## DLCL 36:2

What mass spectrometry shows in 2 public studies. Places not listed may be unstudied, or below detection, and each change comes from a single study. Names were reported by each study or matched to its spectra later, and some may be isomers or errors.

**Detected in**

- heart left ventricle (Homo sapiens) [1 study]
- heart (Mus musculus) [1 study]

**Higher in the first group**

- Taz knockout vs wild type, both on control chow, in heart of mice: 71-fold (n=6)